## Dissolved metabolites in filtrate of Thalassiosira pseudonana co-cultured with Polaribacter dokdonensis for 8 hours

The marine diatom Thalassiosira pseudonana was grown axenically for 7 days in carbon-free L1+Si medium. The flavobacterium Polaribacter dokdonensis, a specialist in polysaccharide degradation, was then introduced. Culture filtrate collected 8 hours after inoculation was derivatized with benzoyl chloride, and targeted compounds were quantified by LC-MS/MS in negative ion mode.

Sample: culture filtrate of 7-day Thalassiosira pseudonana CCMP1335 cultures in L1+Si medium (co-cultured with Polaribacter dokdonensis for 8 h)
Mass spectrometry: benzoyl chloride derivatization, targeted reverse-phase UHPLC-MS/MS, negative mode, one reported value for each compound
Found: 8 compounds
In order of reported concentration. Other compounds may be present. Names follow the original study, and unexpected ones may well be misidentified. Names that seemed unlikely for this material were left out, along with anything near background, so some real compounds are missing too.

Aspartic acid
Proline
Asparagine
Phenylalanine
Xanthosine
Homoserine
Pantothenic acid
3'-AMP

The nucleotide-related compounds xanthosine and 3'-AMP and the vitamin pantothenic acid sit at low levels. Only predefined compounds were sought, and the filtrate mixes diatom exudates with any bacterial products.